Polar metabolites in Thalassiosira pseudonana cells at normal seawater salinity (HILIC LC-MS)

The centric diatom Thalassiosira pseudonana was grown in artificial seawater at 35 PSU and harvested 24 h after addition of unmodified medium, as the control for a salinity stress experiment. Polar metabolites in filtered, solvent-extracted cells were measured by hydrophilic interaction liquid chromatography-mass spectrometry, with extract volumes scaled to cell numbers.

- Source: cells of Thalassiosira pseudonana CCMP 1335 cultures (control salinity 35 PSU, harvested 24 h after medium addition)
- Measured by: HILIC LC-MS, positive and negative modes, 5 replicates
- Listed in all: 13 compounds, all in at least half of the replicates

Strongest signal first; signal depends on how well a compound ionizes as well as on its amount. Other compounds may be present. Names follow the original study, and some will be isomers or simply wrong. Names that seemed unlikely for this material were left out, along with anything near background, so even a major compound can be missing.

Rank	Molecule
1	Betaine
2	Dimethylsulfoniopropionate
3	Ectoine
4	Proline
5	Pipecolic acid
6	Isoleucine
7	N-gamma-Acetyldiaminobutyric acid
8	Phenylalanine
9	Arginine
10	Asparagine
11	Stachydrine
12	Tyrosine
13	Tryptophan

Glycine betaine is the leading compound, ahead of dimethylsulfoniopropionate (DMSP), ectoine and proline, all of which are known compatible solutes. N-gamma-acetyldiaminobutyrate, an intermediate of ectoine biosynthesis, is also detected, as is the betaine stachydrine (proline betaine).